**Metabolite profiles of tomato ovaries across fruit set in wild-type and procera Micro-Tom plants**

Ovaries of wild-type Micro-Tom tomato and of the procera mutant were collected at six points: two days before anthesis, at anthesis, and two and four days after anthesis with or without pollination. procera lacks a functional DELLA protein, the repressor of gibberellin signalling, so the plant responds as if gibberellin were always present. Its ovaries can set fruit without pollination (parthenocarpy). In the wild type, only pollinated ovaries go on to form fruit.

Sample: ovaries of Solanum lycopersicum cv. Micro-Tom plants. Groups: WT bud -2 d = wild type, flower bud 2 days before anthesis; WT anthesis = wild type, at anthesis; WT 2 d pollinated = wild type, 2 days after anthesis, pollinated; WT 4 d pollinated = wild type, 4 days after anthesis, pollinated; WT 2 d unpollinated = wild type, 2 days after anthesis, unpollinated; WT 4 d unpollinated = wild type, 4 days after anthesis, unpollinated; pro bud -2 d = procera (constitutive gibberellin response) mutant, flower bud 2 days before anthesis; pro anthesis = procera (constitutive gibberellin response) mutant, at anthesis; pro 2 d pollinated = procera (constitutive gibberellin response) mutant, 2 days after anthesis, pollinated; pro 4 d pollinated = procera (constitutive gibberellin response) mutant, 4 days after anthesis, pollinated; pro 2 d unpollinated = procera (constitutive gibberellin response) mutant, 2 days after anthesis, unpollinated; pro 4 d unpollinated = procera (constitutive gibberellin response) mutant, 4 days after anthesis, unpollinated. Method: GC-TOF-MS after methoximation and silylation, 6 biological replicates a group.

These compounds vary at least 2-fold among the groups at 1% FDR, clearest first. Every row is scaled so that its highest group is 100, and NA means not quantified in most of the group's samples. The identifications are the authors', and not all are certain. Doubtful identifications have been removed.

| metabolite | WT bud -2 d | WT anthesis | WT 2 d pollinated | WT 4 d pollinated | WT 2 d unpollinated | WT 4 d unpollinated | pro bud -2 d | pro anthesis | pro 2 d pollinated | pro 4 d pollinated | pro 2 d unpollinated | pro 4 d unpollinated |
| --- | --- | --- | --- | --- | --- | --- | --- | --- | --- | --- | --- | --- |
| Galactinol | 64 | 100 | 23 | 2 | 67 | 13 | 46 | 49 | 13 | 3 | 10 | 2 |
| 3-Amino-2-piperidone | 21 | 4 | 34 | 100 | 3 | 23 | 23 | 7 | 21 | 50 | 17 | 67 |
| Glucuronic acid | 25 | 4 | 63 | 59 | 7 | 2 | 43 | 20 | 92 | 100 | 92 | 46 |
| beta-Alanine | 14 | 22 | 33 | 21 | 22 | 6 | 26 | 51 | 100 | 52 | 70 | 30 |
| Glycine | 9 | 14 | 34 | 63 | 4 | 12 | 24 | 13 | 56 | 100 | 43 | 89 |
| Stigmasterol | 100 | 84 | 11 | 8 | 77 | 43 | 47 | 31 | 4 | 5 | 6 | 6 |
| Glycerol 3-phosphate | 26 | 51 | 100 | 8 | 49 | 24 | 19 | 36 | 44 | 11 | 49 | 11 |
| Xylose | 60 | 19 | 33 | 89 | 6 | 6 | 76 | 25 | 71 | 100 | 39 | 90 |
| beta-Sitosterol | 100 | 79 | 18 | 7 | 39 | 27 | 48 | 39 | 9 | 4 | 10 | 6 |
| Histidine | 16 | 9 | 29 | 100 | 13 | 64 | 14 | 9 | 33 | 67 | 26 | 68 |
| Glucaric acid | 92 | 94 | 24 | 16 | 46 | 25 | 90 | 100 | 29 | 16 | 27 | 10 |
| Threonic acid | 26 | 19 | 32 | 30 | 10 | 10 | 100 | 16 | 34 | 27 | 29 | 15 |
| alpha-Tocopherol | 50 | 100 | 41 | 10 | 94 | 54 | 32 | 42 | 23 | 10 | 23 | 6 |
| Cysteine | 13 | 14 | 47 | 79 | 15 | 20 | 17 | 21 | 65 | 100 | 55 | 91 |
| Lysine | 19 | 9 | 16 | 100 | 11 | 63 | 18 | 8 | 18 | 62 | 16 | 82 |
| Dihydrouracil | 73 | 49 | 44 | 34 | 24 | 19 | 11 | 10 | 100 | 77 | 57 | 37 |
| Shikimic acid | 49 | 11 | 100 | 99 | 12 | 14 | 37 | 19 | 67 | 59 | 67 | 42 |
| Pipecolic acid | 5 | 25 | 81 | 7 | 54 | 24 | 16 | 71 | 100 | 43 | 83 | 67 |
| GABA | 31 | 18 | 65 | 87 | 11 | 12 | 36 | 34 | 97 | 100 | 82 | 78 |
| Proline | 4 | 10 | 100 | 22 | 15 | 14 | 4 | 31 | 93 | 40 | 44 | 31 |
| Phenylalanine | 21 | 37 | 16 | 9 | 40 | 100 | 11 | 17 | 12 | 6 | 12 | 12 |
| Succinic acid | 46 | 49 | 36 | 48 | 16 | 20 | 100 | 28 | 46 | 68 | 29 | 30 |
| Putrescine | 100 | 69 | 70 | 37 | 36 | 20 | 94 | 67 | 67 | 21 | 52 | 20 |
| Tryptophan | 18 | 14 | 11 | 20 | 24 | 100 | 15 | 7 | 9 | 20 | 12 | 28 |
| Glucose | 51 | 37 | 49 | 100 | 11 | 10 | 86 | 40 | 72 | 97 | 41 | 87 |
| Tyrosine | 12 | 17 | 11 | 28 | 20 | 100 | 12 | 8 | 11 | 21 | 12 | 38 |
| Phytol | 85 | 100 | 62 | 8 | 64 | 36 | 65 | 58 | 34 | 11 | 47 | 18 |
| Ornithine | 48 | 10 | 24 | 100 | 7 | 5 | 43 | 9 | 21 | 89 | 26 | 95 |
| Serotonin | 71 | 100 | 38 | 14 | 81 | 61 | 80 | 38 | 32 | 25 | 36 | 25 |
| Isoleucine | 38 | 23 | 45 | 79 | 20 | 62 | 26 | 21 | 46 | 89 | 38 | 100 |
| Methionine | 16 | 26 | 100 | 24 | 26 | 19 | 14 | 16 | 48 | 24 | 28 | 40 |
| Threonine | 59 | 34 | 63 | 100 | 24 | 47 | 48 | 39 | 76 | 99 | 44 | 87 |
| Nicotinic acid | 26 | 41 | 79 | 19 | 100 | 77 | 15 | 27 | 35 | 21 | 30 | 23 |
| Leucine | 12 | 10 | 25 | 100 | 6 | 25 | 16 | 13 | 30 | 64 | 30 | 78 |
| Glutamine | 74 | 21 | 34 | 100 | 18 | 18 | 70 | 28 | 53 | 89 | 33 | 75 |
| Glyceric acid | 35 | 22 | 24 | 31 | 17 | 15 | 100 | 27 | 25 | 20 | 19 | 21 |
| Aspartic acid | 100 | 50 | 49 | 48 | 38 | 38 | 71 | 46 | 39 | 41 | 32 | 30 |
| Glutamic acid | 100 | 60 | 55 | 47 | 34 | 36 | 73 | 52 | 51 | 66 | 31 | 35 |
| Serine | 77 | 38 | 77 | 80 | 25 | 33 | 80 | 74 | 88 | 100 | 52 | 63 |
| Tryptamine | 28 | 37 | 43 | 40 | 54 | 72 | 26 | 33 | 72 | 100 | 62 | 92 |
| 2-Oxoglutaric acid | 45 | 100 | 74 | 47 | 30 | 13 | 30 | 94 | 64 | 63 | 62 | 42 |
| Fructose | 65 | 47 | 53 | 81 | 37 | 16 | 100 | 65 | 84 | 92 | 48 | 77 |
| 1,3-Diaminopropane | 100 | 47 | 46 | 87 | 35 | 34 | 76 | 59 | 28 | 11 | 29 | 47 |
| Lumichrome | 100 | 58 | 33 | 40 | 47 | 40 | 77 | 32 | 27 | 32 | 32 | 36 |
| Asparagine | 98 | 64 | 18 | 100 | 65 | 82 | 83 | 33 | 26 | 59 | 18 | 63 |
| Glucose 6-phosphate | 63 | 73 | 92 | 100 | 45 | 34 | 62 | 62 | 86 | 67 | 75 | 60 |
| Arabinose | 100 | 83 | 46 | 58 | 71 | 53 | 50 | 41 | 34 | 50 | 27 | 34 |
| Alanine | 69 | 21 | 80 | 72 | 20 | 28 | 58 | 47 | 74 | 100 | 54 | 50 |
| Allantoin | 86 | 56 | 25 | 57 | 41 | 44 | 74 | 36 | 47 | 100 | 90 | 71 |
| Fructose 6-phosphate | 59 | 55 | 99 | 82 | 46 | 33 | 59 | 57 | 100 | 72 | 80 | 56 |
| Sucrose | 81 | 100 | 80 | 51 | 87 | 63 | 81 | 91 | 73 | 48 | 64 | 52 |
| Galactonic acid | 100 | 79 | 61 | 72 | 56 | 47 | 58 | 49 | 60 | 75 | 40 | 44 |
| Malic acid | 57 | 56 | 81 | 100 | 57 | 44 | 43 | 52 | 65 | 99 | 69 | 72 |
| 3-Cyanoalanine | 89 | 57 | 38 | 100 | 80 | 85 | 56 | 43 | 36 | 52 | 28 | 60 |
| Gluconic acid | 100 | 68 | 87 | 43 | 79 | 71 | 79 | 66 | 60 | 58 | 63 | 59 |
| Citric acid | 20 | 32 | 41 | 100 | 33 | 38 | 29 | 33 | 86 | 57 | 71 | 50 |
| Nicotianamine | 100 | 92 | 61 | 37 | 58 | 48 | 89 | 46 | 39 | 44 | 44 | 27 |
| Phosphate | 90 | 100 | 71 | 46 | 87 | 90 | 82 | 70 | 53 | 50 | 35 | 40 |
| Galacturonic acid | 69 | 61 | 48 | 86 | 28 | 21 | 95 | 49 | 44 | 32 | 42 | 100 |
| 3-Caffeoylquinic acid | 50 | 47 | 100 | 61 | 57 | 60 | 62 | 49 | 65 | 46 | 75 | 53 |
| Gluconolactone | 100 | 38 | 56 | 74 | 56 | 43 | 26 | 54 | 53 | 35 | 80 | 37 |
| Caffeic acid | 39 | 55 | 71 | 98 | 46 | 41 | 47 | 39 | 81 | 78 | 100 | 48 |
| Aconitic acid | 64 | 51 | 50 | 47 | 73 | 84 | 49 | 49 | 54 | 86 | 47 | 100 |

In the wild type, stigmasterol, beta-sitosterol, galactinol, alpha-tocopherol and phytol peak in bud or anthesis ovaries and fall steeply by four days after pollination. Leucine, lysine, ornithine and histidine instead peak in wild-type ovaries four days after pollination and stay high in procera at four days, whether or not the flowers were pollinated. Phenylalanine, tryptophan and tyrosine peak in unpollinated wild-type ovaries at four days.